**Human EDTA plasma metabolites after holding whole blood at 4, 25 or 37 °C before centrifugation, in fasting and non-fasting donors**

Blood from healthy adult volunteers was drawn into EDTA tubes, sampled fasting and non-fasting, and left as whole blood at 4, 25 or 37 °C for delays of up to about three and a half hours before centrifugation to separate plasma. Until plasma is separated, the blood cells keep metabolizing and exchanging small molecules with it, so delays and warmth before centrifugation can alter measured plasma levels. Plasma was then profiled by untargeted reversed-phase LC-MS in positive and negative ion modes.

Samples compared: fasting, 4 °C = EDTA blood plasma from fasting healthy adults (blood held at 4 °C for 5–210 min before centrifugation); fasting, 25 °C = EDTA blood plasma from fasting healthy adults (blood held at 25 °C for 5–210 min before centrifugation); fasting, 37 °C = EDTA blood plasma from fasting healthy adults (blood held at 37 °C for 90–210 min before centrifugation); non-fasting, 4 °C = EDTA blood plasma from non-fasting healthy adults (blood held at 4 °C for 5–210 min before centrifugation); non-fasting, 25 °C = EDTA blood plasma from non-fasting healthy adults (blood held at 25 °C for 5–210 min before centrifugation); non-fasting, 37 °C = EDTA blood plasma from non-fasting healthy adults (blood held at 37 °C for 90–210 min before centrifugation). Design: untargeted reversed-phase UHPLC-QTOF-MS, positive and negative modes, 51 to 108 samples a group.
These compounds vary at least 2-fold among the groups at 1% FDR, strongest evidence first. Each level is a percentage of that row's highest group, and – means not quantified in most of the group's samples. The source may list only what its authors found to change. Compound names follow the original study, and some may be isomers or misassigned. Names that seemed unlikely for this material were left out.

| Metabolite | fasting, 4 °C | fasting, 25 °C | fasting, 37 °C | non-fasting, 4 °C | non-fasting, 25 °C | non-fasting, 37 °C |
| --- | --- | --- | --- | --- | --- | --- |
| Pyruvic acid | 29 | 56 | 90 | 45 | 64 | 100 |
| CAR 18:2 | 41 | 51 | 100 | 29 | 44 | 81 |
| Lactic acid | 31 | 52 | 79 | 49 | 58 | 100 |
| CAR 18:1 | 65 | 73 | 100 | 48 | 61 | 89 |
| Hypoxanthine | 27 | 42 | 77 | 26 | 42 | 100 |

Every one of these compounds is lowest in a 4 °C group and highest in a 37 °C group: pyruvic acid, lactic acid and hypoxanthine peak in non-fasting blood held at 37 °C, and the two long-chain acylcarnitines in fasting blood held at 37 °C. The rise in lactate and pyruvate with warmth is consistent with continued glycolysis by blood cells before separation. The 37 °C groups include no 5-minute delay, whereas the 4 and 25 °C groups do, so part of their elevation may reflect a longer average wait. The replicates are repeat samples, taken at several delay times, from 28 donors, not independent individuals.